## Metabolites in orthotopic Hepa1-6 liver tumours in mice, negative-ion LC-MS

Mouse Hepa1-6 hepatoma cells were implanted in the liver of mice to model hepatocellular carcinoma, and the tumours were collected without treatment. Metabolites were extracted from the tumour tissue with aqueous methanol and surveyed by untargeted reverse-phase LC-MS in negative-ion mode.

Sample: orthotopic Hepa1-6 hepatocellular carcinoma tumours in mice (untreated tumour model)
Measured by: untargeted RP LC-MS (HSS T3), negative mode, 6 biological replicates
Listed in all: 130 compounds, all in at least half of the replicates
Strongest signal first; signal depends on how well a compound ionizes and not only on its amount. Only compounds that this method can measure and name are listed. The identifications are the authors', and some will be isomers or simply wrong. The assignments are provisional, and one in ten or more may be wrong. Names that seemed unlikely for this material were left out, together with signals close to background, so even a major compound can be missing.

rank	metabolite
1	Xanthine
2	Glucose 6-phosphate
3	Taurine
4	LPE 16:0
5	LPE 20:4
6	Phosphoethanolamine
7	Val-Thr
8	LPE 18:1
9	Lauric acid
10	Glutathione
11	Arachidonic acid
12	IMP
13	LPE 18:2
14	FA 16:1
15	Hypoxanthine
16	LPE 22:6
17	Indolelactic acid
18	Citrulline
19	UDP-glucose
20	LPE 18:0
21	N-Acetylglucosamine 1-phosphate
22	UMP
23	12-HETE
24	Aspartic acid
25	Sedoheptulose
26	Cysteine-glutathione disulfide
27	FA 22:5
28	UDP-N-acetylglucosamine
29	LPC 18:1
30	Glycerol 3-phosphate
31	Citric acid
32	LPE 22:4
33	Pantothenic acid
34	LPE 16:1
35	Uric acid
36	ADP-ribose
37	AMP
38	Cystathionine
39	Docosahexaenoic acid
40	FA 14:1
41	Val-Ala
42	Uridine
43	Pentadecanoic acid
44	Fructose 6-phosphate
45	LPE 22:5
46	LPE 20:3
47	Lactic acid
48	13-HODE
49	3-Hydroxyanthranilic acid
50	Succinic acid or Methylmalonic acid
51	2-Hydroxy-3-methylbutyric acid
52	Thiamine pyrophosphate
53	LPC O-16:0
54	FA 18:2
55	Orotic acid
56	LPI 18:1
57	LPS 18:1
58	FA 17:1
59	Kynurenine
60	Lys-Gly
61	Prostaglandin E2
62	Malonic acid
63	3-Hydroxybutyric acid
64	FA 22:4
65	LPA 16:0
66	2-Hydroxyglutaric acid
67	6-Phosphogluconic acid
68	UDP
69	Glutaric acid or Ethylmalonic acid or 3-Ureidopropionic acid
70	2-Hydroxybutyric acid
71	Phosphoserine
72	Thr-Ile
73	Pro-Asp
74	Glucose 1-phosphate
75	dCMP
76	LPC P-16:0
77	Stearic acid
78	Quinolinic acid
79	Phosphocreatine
80	Hexadecanedioic acid
81	Saccharopine
82	3-Hydroxyisovaleric acid
83	Hydroxyphenyllactic acid
84	FA 20:3
85	N-Acetylaspartylglutamic acid
86	gamma-Glu-Gln
87	Pseudouridine
88	Deoxyuridine
89	3-Hydroxy-3-methylglutaric acid
90	SAICAR
91	Hypotaurine
92	FA 18:3
93	LPA 18:2
94	2-Hydroxyisocaproic acid
95	Cholic acid
96	Hexanoylglycine
97	Pro-Asn
98	N-Acetylglucosamine 6-phosphate
99	Deoxycholic acid
100	Val-Asp
101	Phenylacetylglutamine
102	FA 20:5
103	ADP
104	Myristic acid
105	LPI 18:0
106	beta-Muricholic acid
107	LPA 20:4
108	Lys-Asp
109	Ala-Glu
110	cis-Aconitic acid
111	N-Acetylglucosamine
112	Met-Val
113	DG 16:0_18:1
114	Heptadecanoic acid
115	gamma-Glu-Met
116	Trp-Glu
117	2-Oxoglutaric acid
118	Met-Asp
119	Trp-Gly
120	Val-Asn
121	1,5-Anhydroglucitol
122	12,13-DiHOME
123	Val-Gln
124	GDP
125	Tyr-Val
126	Trp-Asn
127	trans-4-Hydroxyproline
128	Leu-Arg
129	Ala-Ala
130	Met-Phe

Purines (xanthine, hypoxanthine, IMP), sugar phosphates such as glucose 6-phosphate and UDP-glucose, taurine, glutathione and many lysophosphatidylethanolamines make up much of the top of the list. Bile acids including cholic and beta-muricholic acid were detected, which fits tumours growing within liver tissue, so some signal likely comes from surrounding liver and blood.